## Lipids detected in mouse heart by negative-mode reverse-phase LC-MS/MS (Gpihbp1 knockout and wild-type)

Whole hearts from 10-month-old male mice lacking GPIHBP1 and from their wild-type littermates were extracted with dichloromethane/methanol and profiled by untargeted reverse-phase LC-MS/MS in negative ion mode. GPIHBP1 is the endothelial protein that carries lipoprotein lipase into the capillary lumen, so mice without it cannot break down triglyceride-rich lipoproteins and develop severe hyperchylomicronemia. This page lists the lipid names reported across both genotypes together, without amounts.

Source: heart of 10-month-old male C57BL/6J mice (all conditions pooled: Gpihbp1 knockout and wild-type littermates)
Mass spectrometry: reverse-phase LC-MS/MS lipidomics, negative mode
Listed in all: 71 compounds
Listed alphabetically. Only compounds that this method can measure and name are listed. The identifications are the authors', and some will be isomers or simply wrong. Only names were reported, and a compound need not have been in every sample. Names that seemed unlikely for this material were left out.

FA 20:4
FA 22:5
LPC 16:0
LPC 16:1
LPC 18:0
LPC 18:1
LPC 18:2
LPC 20:3
LPC 20:4
LPC 22:5
LPC 22:6
LPI 16:0
LPI 18:0
LPI 18:1
LPI 18:2
LPI 20:4
PC 16:0_16:0
PC 16:0_16:1
PC 16:0_18:1
PC 16:0_18:2
PC 16:0_20:3
PC 16:0_20:4
PC 16:0_22:5
PC 18:0_22:5
PC 18:0_22:6
PC 18:1_18:1
PC 18:1_22:6
PC 18:2_18:2
PC 18:2_22:6
PC 22:6_22:6
PE 16:0_18:1
PE 16:0_18:2
PE 16:0_20:4
PE 18:0_18:1
PE 18:0_18:2
PE 18:0_20:3
PE 18:0_22:5
PE 18:0_22:6
PE 18:1_18:2
PE 18:1_20:4
PE 18:1_22:6
PE 18:2_18:2
PE 18:2_20:4
PE 18:2_22:6
PE P-16:0/18:1
PE P-16:0_20:4
PE P-16:0_22:6
PE P-18:0/18:1
PE P-18:0/22:4
PE P-18:0_22:5
PE P-18:0_22:6
PE P-36:2
PE P-36:4
PE P-38:6
PG 16:0_18:1
PG 16:0_18:2
PG 18:1_18:2
PG 18:2_18:2
PI 16:0_18:2
PI 18:0_18:2
PI 18:0_20:3
PI 18:0_20:4
PI 18:0_22:5
PI 18:0_22:6
PI 18:1_20:4
PS 18:0_18:1
PS 18:0_18:2
PS 18:0_20:3
PS 18:0_20:4
PS 18:0_22:6
SM 40:2;O2

Most of the identifications are diacyl glycerophospholipids, mainly PC, PE, PI and PS species, and many carry docosahexaenoic (22:6) or arachidonic (20:4) chains. Ether-linked PE plasmalogens are well represented, and phosphatidylglycerols, the precursors of mitochondrial cardiolipin, were also detected. Hearts contain blood, and in the knockout that blood is rich in chylomicrons, so some of these species may come from circulating lipoproteins rather than from cardiomyocytes.